== Lipid composition of mouse alveolar macrophages (positive-ion LC-MS) ==

Lipids were extracted from alveolar macrophages isolated from mice with floxed, unrecombined Mfsd7c alleles and measured by reversed-phase LC-MS in positive ion mode. These mice are the controls in a study of MFSD7C (also called FLVCR2), a major facilitator superfamily transporter. The study ties loss of MFSD7C to lipid remodelling and ferroptosis in hemolysis-induced lung injury.

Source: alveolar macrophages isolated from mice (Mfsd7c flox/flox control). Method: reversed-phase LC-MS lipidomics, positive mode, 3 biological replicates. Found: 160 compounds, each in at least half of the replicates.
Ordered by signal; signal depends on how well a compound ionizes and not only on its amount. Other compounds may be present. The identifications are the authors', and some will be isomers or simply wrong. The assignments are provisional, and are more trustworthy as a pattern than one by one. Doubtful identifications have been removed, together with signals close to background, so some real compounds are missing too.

- PC 32:1
- PC 34:2
- PC 36:2
- SM 34:1;O2
- PC 36:1
- PC 32:2
- PC 36:3
- TG 52:2
- PC 30:1
- SM 42:2;O2
- TG 52:3
- TG 50:2
- TG 18:1_18:1_18:1
- PC 30:0
- PC 32:0
- PE P-16:0/20:4
- TG 16:0_16:0_18:1
- PE 36:2
- PE O-34:2
- PC P-34:0
- TG 18:1_18:1_18:0 or TG 20:1_18:1_16:0
- TG 16:0_18:1_22:6
- PC 38:3
- PC P-32:0
- TG 50:3
- TG 54:4
- PC O-34:2 or PC P-34:1
- TG 48:1
- PE 38:4
- PE 34:2
- TG 52:1
- TG 48:2
- PE P-16:0/22:6
- PE 38:5
- PE 34:1
- SM 34:2;O2
- PC O-32:2 or PC P-32:1
- PC 38:4
- PC 38:2
- PE O-38:6
- PC 36:4
- TG 56:3
- PC 34:0
- PE O-18:2_18:1
- TG 56:4
- TG 56:5
- PC 38:5
- PC 38:6
- SM 34:0;O2
- TG 54:5
- TG 54:7
- PE O-38:5
- PE P-16:0/20:5
- TG 52:4
- TG 56:6
- PE 38:3
- SM 40:1;O2
- PE P-16:0/20:3
- PC O-36:3 or PC P-36:2
- PC 36:5
- PE 36:3
- SM 32:1;O2
- DG 18:1_16:0 or DG 18:0_16:1
- DG 18:1_18:1
- TG 46:1
- PE O-18:2_22:6
- PC P-36:1 or PC O-36:2
- PC P-36:4 or PC O-36:5
- PE 38:6
- PE 32:1 or PC 29:1
- PE 36:4
- SM 36:1;O2
- PE P-16:0/16:1
- TG 16:0_16:0_16:0
- DG 16:1_16:0 or DG 18:1_14:0
- CAR 18:1
- PC O-34:3 or PC P-34:2
- PC 40:6
- PC 34:1 or PC 36:4
- CAR 16:0
- PC O-36:4 or PC P-36:3
- PC O-38:6 or PC P-38:5
- TG 54:1
- SM 33:1;O2
- TG 52:5
- TG 16:0_16:0_18:0
- PI 38:4
- TG 50:4
- PC 40:4
- TG 46:2
- PS 36:1 or PC O-38:7 or PC P-38:6
- PE P-18:0/22:6
- PC O-38:5 or PC P-38:4
- PS 34:1 or PC O-36:7
- PE 40:6
- CE 22:6
- DG 18:1_18:0 or DG 20:1_16:0
- TG 46:0
- SM 40:2;O2
- PI 38:3
- SM 41:2;O2
- PC 40:5
- Sphingosine
- Cer 18:1;O2/16:0
- SM 41:1;O2
- PC P-38:4 or PC O-38:5
- DG 18:0_20:4
- PE 36:4 or PC 33:4
- PC O-36:6 or PC P-36:5
- PI 36:2
- DG 20:2_16:1 or DG 18:2_18:1
- Cer 18:1;O2/24:0
- PS 18:1/18:1 or PC O-38:8
- DG 16:0_18:0
- LPC 16:0
- DG 16:0_16:0 or DG 18:0_14:0
- DG 16:0_22:6
- LPC O-18:1 or LPC 18:1
- PS 38:4
- PE 36:5 or PC 33:5 or PE 34:2
- LPE P-16:0
- PC 36:6
- SPB 18:0;O2
- PI 36:1
- PI 38:2
- LPC 18:0
- PI 38:5
- PG 34:1
- LPE 18:0
- PS 18:0_20:3
- DG 18:2_18:1 or DG 20:2_16:1
- LPC 16:1
- PE 38:7 or PE 36:4
- PI 40:5
- PI 36:3
- CE 20:3
- PI 40:4
- Cer 18:1;O2/24:1
- PI 40:6
- CE 18:1
- Cer 18:0;O2/16:0
- PI 34:1
- PS 40:6
- LPE P-18:0
- PI 34:2
- LPE 18:1
- CE 18:2
- Cer 18:1;O2/18:0
- CE 20:4
- DG 20:4_16:0 or DG 18:3_18:1 or DG 20:3_16:1
- PI 36:4
- LPC O-16:0
- Cer 18:0;O2/24:0
- LPC 14:0
- LPC O-18:1
- LPE 16:0
- PG 34:2
- Cer 18:1;O2/20:0 or Cer 16:1;O2/22:0
- PI 38:6
- LPE 22:6

Phosphatidylcholines such as PC 32:1, PC 34:2 and PC 36:2 dominate, followed by sphingomyelin SM 34:1. Triacylglycerols such as TG 52:2 and TG 52:3 are also prominent, consistent with lipid droplets in these cells. Alveolar macrophages ingest surfactant, so part of the phosphatidylcholine pool may reflect surfactant uptake.